# Extracellular metabolites of Ruegeria pomeroyi DSS-3 grown on DMSP in defined seawater medium, 60 h

Ruegeria pomeroyi DSS-3 is a heterotrophic marine bacterium that can use dimethylsulfoniopropionate (DMSP), an abundant algal osmolyte, as a source of reduced carbon and sulfur. Here it was grown in filtered seawater with added nutrients and DMSP as the sole added carbon source. After 60 hours, the culture was passed through a 0.2 µm filter, and metabolites in the cell-free filtrate were measured against authentic standards.

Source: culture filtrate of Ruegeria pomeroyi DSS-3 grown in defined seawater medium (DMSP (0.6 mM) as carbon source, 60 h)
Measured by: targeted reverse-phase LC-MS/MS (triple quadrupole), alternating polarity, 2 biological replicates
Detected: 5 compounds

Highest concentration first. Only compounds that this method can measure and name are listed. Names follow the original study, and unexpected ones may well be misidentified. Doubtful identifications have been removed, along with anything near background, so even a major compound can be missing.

compound,found in
5'-Methylthioadenosine,2/2
Riboflavin,2/2
Citric acid,1/2
NADP+,1/2
N-Acetylglutamic acid,1/2

The filtrate also carries anything already present in the seawater base, and lysing cells may add intracellular metabolites such as NADP+.